== 9-HODE ==

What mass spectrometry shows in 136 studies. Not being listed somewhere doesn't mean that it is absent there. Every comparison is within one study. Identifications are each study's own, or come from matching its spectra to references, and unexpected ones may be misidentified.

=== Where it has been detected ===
blood serum (Mus musculus): 14 studies
feces (Mus musculus): 11 studies
blood plasma (Homo sapiens): 10 studies
feces (Homo sapiens): 6 studies
blood serum (Homo sapiens): 5 studies
intestinal contents (Mus musculus): 3 studies
feces (Rattus norvegicus): 3 studies
rumen fluid (Bos taurus): 2 studies
root (Glycine max): 2 studies
root (Medicago sativa): 2 studies
cecal contents (Mus musculus): 2 studies
liver (Mus musculus): 2 studies
colon contents (Mus musculus): 2 studies
cecal contents (Rattus norvegicus): 2 studies
blood serum (Rattus norvegicus): 2 studies
intestinal contents (Acrossocheilus fasciatus): 1 study
leaf (Arabidopsis thaliana): 1 study
leaf (Arabidopsis thaliana with Pseudomonas syringae): 1 study
rosette (Arabidopsis thaliana): 1 study
leaf (Arachis hypogaea): 1 study
leaf (Avena sativa): 1 study
whole organism (Bombyx mori): 1 study
leaf (Camellia lanceoleosa): 1 study
root (Camellia lanceoleosa): 1 study
stem (Camellia lanceoleosa): 1 study
flower (Camellia lanceoleosa): 1 study
seed coat (Camellia lanceoleosa): 1 study
seed kernel (Camellia lanceoleosa): 1 study
leaf (Camellia sinensis): 1 study
inflorescence (Cannabis sativa): 1 study
pericarp (Capsicum annuum): 1 study
seed (Capsicum annuum): 1 study
placenta (Capsicum annuum): 1 study
calyx (Capsicum annuum): 1 study
fruit stalk (Capsicum annuum): 1 study
shoot apical meristem (Carica papaya): 1 study
leaf (Chimonobambusa quadrangularis): 1 study
plant-based burger (Cicer arietinum with Beta vulgaris with Daucus carota with Allium cepa with Allium sativum with Avena sativa with Manihot esculenta): 1 study
mycelium (Diaporthe nobilis with Bacillus velezensis): 1 study
leaf (Epimedium brevicornu): 1 study
leaf (Epimedium brevicornu with Aspergillus cristatus): 1 study
fruit (Fragaria x ananassa): 1 study
mycelium (Fusarium oxysporum): 1 study
intestinal contents (Gallus gallus): 1 study
cecal contents (Gallus gallus): 1 study
HD11 cells (Gallus gallus): 1 study
subcutaneous adipose tissue (Gallus gallus domesticus): 1 study
leaf (Ginkgo biloba): 1 study
leaf (Glycine max): 1 study
seed (Glycine max): 1 study
stem (Glycine max): 1 study
nasal cavity (Homo sapiens): 1 study
bronchoalveolar lavage fluid (Homo sapiens): 1 study
platelets (Homo sapiens): 1 study
breast milk (Homo sapiens): 1 study
skin fibroblasts (Homo sapiens): 1 study
kidney (Homo sapiens): 1 study
saliva (Homo sapiens): 1 study
leaf (Medicago sativa): 1 study
blood serum (Moschus berezovskii): 1 study
EO771 cells (Mus musculus): 1 study
hematopoietic stem cells (Mus musculus): 1 study
testis (Mus musculus): 1 study
tumor-associated macrophages (Mus musculus): 1 study
heart left ventricle (Mus musculus): 1 study
4T1 tumor (Mus musculus): 1 study
stomach (Mus musculus): 1 study
blood plasma (Mus musculus): 1 study
bronchoalveolar lavage fluid (Mus musculus): 1 study
bronchoalveolar lavage fluid (Mus musculus with Influenza A virus): 1 study
blood serum (Mus musculus with Babesia microti): 1 study
heart (Mus musculus): 1 study
root (Nicotiana tabacum): 1 study
liver (Oncorhynchus mykiss): 1 study
rumen contents (Ovis aries): 1 study
fruiting body (Pleurotus geesteranus): 1 study
esophagus (Rattus norvegicus): 1 study
midgut (Sesamia inferens): 1 study
leaf (Solanum lycopersicum): 1 study
leaf (Solanum tuberosum): 1 study
leaf (Solanum tuberosum with Phytophthora infestans): 1 study
root (Sorghum bicolor): 1 study
colon contents (Sus scrofa): 1 study
jejunum (Sus scrofa): 1 study
blood serum (Sus scrofa): 1 study
sausage (Sus scrofa): 1 study
leaf (Triticum aestivum): 1 study
mycelium (Verticillium dahliae): 1 study
flower (Vitex negundo): 1 study
stem (Vitex negundo): 1 study
leaf (Vitex negundo): 1 study
fermented mung bean sour liquid (microbial community with Vigna radiata): 1 study
rhizosphere soil (microbial community with Salix matsudana): 1 study
rhizosphere soil (microbial community with Saposhnikovia divaricata): 1 study
compost (microbial community with Agaricus bisporus): 1 study
fermented vegetable (microbial community with Brassica napus with Allium chrysanthum): 1 study

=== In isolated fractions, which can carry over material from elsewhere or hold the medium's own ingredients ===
leaf, nanovesicles (Eruca vesicaria subsp. sativa): 1 study
platelets, releasate (Homo sapiens): 1 study
Caco-2 cells, culture medium (Homo sapiens): 1 study
proximal colon, mucus (Mus musculus): 1 study
mid colon, mucus (Mus musculus): 1 study
distal colon, mucus (Mus musculus): 1 study
cultured cells, culture medium (Rhizopus microsporus): 1 study

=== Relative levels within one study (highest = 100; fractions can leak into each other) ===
Capsicum annuum: seed 100, calyx 87, fruit stalk 71, placenta 54, down to pericarp 10
Vitex negundo: stem 100, flower 65, leaf 33
Camellia lanceoleosa: seed coat 100, stem 71, root 58, leaf 17, down to seed kernel 6

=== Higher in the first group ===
intratracheal LPS (8 h) vs saline — serum of male C57BL/6 mice — 1.7-fold (n=5)
influenza PR8 infection, 200 PFU (day 7) vs mock — bronchoalveolar lavage fluid of C57BL/6 mice — 3.4-fold (n=10)
influenza PR8 infection (6 days) vs mock (PBS, 19 days) — bronchoalveolar lavage fluid of C57BL/6 mice — 12-fold (n=4)
influenza PR8 infection (9 days) vs mock (PBS, 19 days) — bronchoalveolar lavage fluid of C57BL/6 mice — 16-fold (n=4)
influenza PR8 infection (11 days) vs mock (PBS, 19 days) — bronchoalveolar lavage fluid of C57BL/6 mice — 6.2-fold (n=4)
influenza PR8 infection (13 days) vs mock (PBS, 19 days) — bronchoalveolar lavage fluid of C57BL/6 mice — 4-fold (n=3)
influenza PR8 infection (day 6) vs PBS mock — bronchoalveolar lavage fluid of C57BL/6 mice — 6.7-fold (n=5)
influenza PR8 infection (day 9) vs PBS mock — bronchoalveolar lavage fluid of C57BL/6 mice — 11-fold (n=5)
influenza PR8 infection (day 11) vs PBS mock (day 11) — bronchoalveolar lavage fluid of C57BL/6 mice — 1.8-fold (n=5)
influenza X31 day 7 vs mock (PBS, day 13) — bronchoalveolar lavage fluid of C57BL/6 mice — 2.7-fold (n=4)
influenza PR8 day 6 vs mock (PBS, day 13) — bronchoalveolar lavage fluid of C57BL/6 mice — 2.8-fold (n=4)
influenza PR8 day 9 vs mock (PBS, day 13) — bronchoalveolar lavage fluid of C57BL/6 mice — 5.9-fold (n=4)
50 vs 30 days after pollination — embryos of developing Juglans mandshurica fruit — 3-fold (n=3)
70 vs 30 days after pollination — embryos of developing Juglans mandshurica fruit — 2.4-fold (n=3)
6 h vs 1 h of fermentation — mung bean sour liquid, a traditionally fermented food — 3-fold (n=6)
12 h vs 1 h of fermentation — mung bean sour liquid, a traditionally fermented food — 3.6-fold (n=6)
24 h vs 1 h of fermentation — mung bean sour liquid, a traditionally fermented food — 5.1-fold (n=6)
fermentation day 5 vs day 0 — Huang Suan fermented vegetable made from young rapeseed pods and Allium chrysanthum — 18-fold (n=3)
fermentation day 10 vs day 0 — Huang Suan fermented vegetable made from young rapeseed pods and Allium chrysanthum — 26-fold (n=3)
fermentation day 15 vs day 0 — Huang Suan fermented vegetable made from young rapeseed pods and Allium chrysanthum — 23-fold (n=3)
fermentation day 20 vs day 0 — Huang Suan fermented vegetable made from young rapeseed pods and Allium chrysanthum — 27-fold (n=3)
FaCMT3 mutant vs wild type, full red fruit — fruit of cultivated strawberry (Fragaria x ananassa 'Benihoppe') — 2.1-fold (n=3)
thrombin 1 U/ml (5 min) vs unstimulated — washed platelets isolated from blood of healthy human donors — 2.8-fold (n=5)
collagen-related peptide 5 µg/ml (5 min) vs unstimulated — washed platelets isolated from blood of healthy human donors — 3.7-fold (n=5)
thrombin 1 U/ml (5 min) vs unstimulated — supernatant (releasate) of washed platelets isolated from blood of healthy human donors — 20-fold (n=5)
collagen-related peptide 1 µg/ml (5 min) vs unstimulated — supernatant (releasate) of washed platelets isolated from blood of healthy human donors — 3.4-fold (n=5)
collagen-related peptide 5 µg/ml (5 min) vs unstimulated — supernatant (releasate) of washed platelets isolated from blood of healthy human donors — 9.7-fold (n=5)
cv. Zhaodong vs cv. Blue Moon, October (5 °C soil) — roots of field-grown Medicago sativa (alfalfa) on saline-alkali soil — 3.9-fold (n=4)
chemical plus bio-organic fertilizer vs chemical fertilizer alone — roots of Nicotiana tabacum plants grown in rhizoboxes — 1.7-fold (n=3)
high-protein low-oil substitution line vs Suinong14 — roots of Glycine max plants at 85 days — 1.6-fold (n=6)
high light vs control light, 24 h — leaf rosettes of soil-grown Arabidopsis thaliana Columbia plants — 1.6-fold (n=3)

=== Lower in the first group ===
Saccharomyces boulardii vs none, both with acute pancreatitis — blood serum of C57BL/6 mice with cerulein-induced acute pancreatitis — 2.2-fold (n=6)
chronic kidney disease vs healthy — human serum — 1.8-fold (n=9)
cefoperazone in drinking water vs clean water — feces of mice — 9.1-fold (n=5)
1% mucin in drinking water (1 month) vs normal water — feces of male C57BL/6N mice — 1.8-fold (n=5)
white vs full red stage, FaCMT3 mutant fruit — fruit of cultivated strawberry (Fragaria x ananassa 'Benihoppe') — 3.3-fold (n=6)
L. reuteri LR21 treatment vs none, both with LPS — chicken HD11 macrophage cells — 2.3-fold (n=5)
24 h fasting vs ad libitum feeding — intestinal contents of male C57BL/6J mice — 2.8-fold (n=5)
after vs before solid-state fermentation with Aspergillus cristatus — Epimedium brevicornu leaf material for solid-state fermentation — 2.5-fold (n=3)
October (5 °C soil, cold acclimation) vs September (20 °C soil), cv. Blue Moon — roots of field-grown Medicago sativa (alfalfa) on saline-alkali soil — 10-fold (n=4)
October (5 °C soil, cold acclimation) vs September (20 °C soil), cv. Zhaodong — roots of field-grown Medicago sativa (alfalfa) on saline-alkali soil — 4.3-fold (n=4)
salt stress vs untreated — roots of soybean (Glycine max) plants — 2.3-fold (n=4)
storage at 20 °C for 12 days vs day 0 — preservative-free low-temperature pork sausage in natural porcine casing — 1.6-fold (n=6)

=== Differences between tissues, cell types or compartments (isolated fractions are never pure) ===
calyx vs pericarp — Capsicum annuum — 7.9-fold higher (n=3)
flower vs leaf — Vitex negundo — 1.7-fold higher (n=3)
flower vs leaf — Camellia lanceoleosa — 2.5-fold lower (n=3)
placenta vs pericarp — Capsicum annuum — 5.4-fold higher (n=3)
root vs leaf — Camellia lanceoleosa — 3.5-fold higher (n=3)
seed vs pericarp — Capsicum annuum — 10-fold higher (n=3)
seed kernel vs seed coat — Camellia lanceoleosa — 13-fold lower (n=3)
stem vs leaf — Vitex negundo — 2.5-fold higher (n=3)
stem vs leaf — Camellia lanceoleosa — 4.1-fold higher (n=3)